## Milk metabolites of long-lived, low-yielding dairy cows (negative-ion LC-MS)

Milk from long-lived dairy cows with persistently low yield was pooled across daily milkings in proportion to each milking and profiled by untargeted reverse-phase LC-MS in negative ion mode. Bovine milk carries small molecules secreted by the mammary gland as well as phospholipids from the milk fat globule membrane.

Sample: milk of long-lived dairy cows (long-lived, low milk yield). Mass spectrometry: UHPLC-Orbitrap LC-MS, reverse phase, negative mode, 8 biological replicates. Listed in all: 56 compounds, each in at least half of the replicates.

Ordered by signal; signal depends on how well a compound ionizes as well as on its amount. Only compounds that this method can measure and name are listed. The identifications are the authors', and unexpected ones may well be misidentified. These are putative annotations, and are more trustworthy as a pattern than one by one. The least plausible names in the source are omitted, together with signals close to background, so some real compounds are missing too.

Citric acid; PE 18:1_18:2; PE 34:2; PI 18:0_20:4; PE 36:4; PE 18:1_18:1; LPE 18:1; 3-Hydroxy-3-methylglutaric acid; Orotic acid.
Aconitic acid; SM 34:1;O2; PE 16:0_18:1; Cer 34:1;O2; LPE 18:2; LPE 18:0; LPE 16:0; Malic acid; p-Cresol sulfate.
6'-Sialyllactose; Glycerophosphoinositol; PE P-16:0/18:2; LPC 16:0; PE P-16:0/20:4; Glucose 1-phosphate; 2-Oxoglutaric acid; LPC 18:1; Uridine.
N-Acetylneuraminic acid; 3-Phosphoglyceric acid; LPC 18:2; Inosine; LPE 16:1; LPE 20:4; Riboflavin; Fumaric acid; 2-Hydroxybutyric acid.
3-Hydroxybutyric acid; Glycerophosphoric acid; Glutamic acid; Phenol sulfate; 2-Oxoadipic acid; Carbamoylaspartic acid; Taurine; 3-(3-Hydroxyphenyl)propionic acid sulfate; Phosphoethanolamine.
4-Hydroxyphenyllactic acid; Pseudouridine; 3-Methylcrotonylglycine; Guanosine; 2-Hydroxy-3-methylbutyric acid; 2-Hydroxy-3-methylpentanoic acid; Xanthine; Tryptophan; 5-Hydroxyindoleacetic acid.
Enterolactone; Aspartic acid.

Citric acid, a major milk constituent made by the mammary gland, leads the list, and orotic acid, characteristic of ruminant milk, is also present. Phosphatidylethanolamines, phosphatidylinositol, sphingomyelin and ceramide reflect the milk fat globule membrane, and sialylated oligosaccharides such as 6'-sialyllactose are typical milk sugars.